# CL 70:5

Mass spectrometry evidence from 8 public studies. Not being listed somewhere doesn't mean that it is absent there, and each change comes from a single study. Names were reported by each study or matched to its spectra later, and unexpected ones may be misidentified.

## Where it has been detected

- heart left ventricle (Homo sapiens) | 1 study
- colorectal tumor (Homo sapiens) | 1 study
- skin fibroblasts (Homo sapiens) | 1 study
- esophageal squamous cell carcinoma cells (Homo sapiens) | 1 study
- C2C12 cells (Mus musculus) | 1 study
- heart (Mus musculus) | 1 study
- brown adipose tissue (Mus musculus) | 1 study
- RAW264.7 cells (Mus musculus) | 1 study
- cerebral cortex (Mus musculus) | 1 study

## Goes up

- mouse C2C12 cells | brown adipocyte-like differentiation (96 h) vs undifferentiated, wild type | 2.8-fold (n=3)
- heart of mice | nicotinamide riboside chow (8 weeks) vs control chow, Taz knockout | 1.8-fold (n=6)

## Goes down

- human skin fibroblasts | Barth syndrome (tafazzin-deficient) vs control fibroblasts | 6.8-fold (n=3)